Metabolites in Saccharomyces cerevisiae on day 3 of stationary phase with analog-sensitive PKA inhibited

Yeast with analog-sensitive alleles of the PKA catalytic subunits were kept in stationary phase in synthetic medium, with or without a bulky ATP-analogue inhibitor that selectively blocks the engineered kinase, and sampled after three days. The study shows that PKA stays active in stress granules during prolonged starvation and phosphorylates granule proteins such as the pyruvate kinase Cdc19. Polar metabolites were extracted from whole cells collected on filters.

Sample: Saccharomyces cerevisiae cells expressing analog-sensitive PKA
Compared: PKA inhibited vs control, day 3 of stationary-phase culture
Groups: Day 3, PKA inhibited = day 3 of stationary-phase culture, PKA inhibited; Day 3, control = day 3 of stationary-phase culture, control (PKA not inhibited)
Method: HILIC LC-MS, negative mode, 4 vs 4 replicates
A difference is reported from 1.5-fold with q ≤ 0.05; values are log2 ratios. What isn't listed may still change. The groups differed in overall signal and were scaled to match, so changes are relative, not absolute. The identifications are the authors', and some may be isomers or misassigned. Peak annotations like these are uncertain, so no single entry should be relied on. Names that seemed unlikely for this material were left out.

Of 61 compounds compared, 1 was higher and 1 lower in “Day 3, PKA inhibited” than in “Day 3, control”.

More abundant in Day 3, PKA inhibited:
Pyridoxine: +1.2, 4/4 agree, q=0.03.

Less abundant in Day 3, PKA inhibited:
UMP: -2.5, 4/4 agree, q=0.03.

UMP, a pyrimidine nucleotide that is high in control cells at this stage, is several-fold lower when PKA is inhibited, while pyridoxine, a form of vitamin B6, is modestly higher.